Fecal metabolites in DSS-colitis mice given 5-aminosalicylic acid versus untreated DSS-colitis mice

Male C57BL/6J mice were given dextran sulfate sodium (DSS), which damages the colonic lining and causes colitis resembling human ulcerative colitis. One group was also treated with 5-aminosalicylic acid (mesalamine), a standard anti-inflammatory drug for ulcerative colitis that acts locally in the gut. Feces were collected at the endpoint and profiled by untargeted reverse-phase LC-MS in positive ion mode.

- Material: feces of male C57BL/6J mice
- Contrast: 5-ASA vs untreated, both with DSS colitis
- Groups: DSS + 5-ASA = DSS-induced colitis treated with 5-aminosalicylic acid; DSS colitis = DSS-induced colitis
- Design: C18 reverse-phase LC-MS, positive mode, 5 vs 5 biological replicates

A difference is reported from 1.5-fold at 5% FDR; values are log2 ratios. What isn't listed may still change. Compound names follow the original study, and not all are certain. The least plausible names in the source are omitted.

Of 161 compounds tested, 1 was higher and none lower in “DSS + 5-ASA” than in “DSS colitis”.

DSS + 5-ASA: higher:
- N-Acetyl-5-aminosalicylic acid: +5.4

The compound that rises is N-acetyl-5-aminosalicylic acid, the main metabolite of the drug, formed by acetylation in intestinal cells and gut bacteria; it reflects the drug given, not a host response.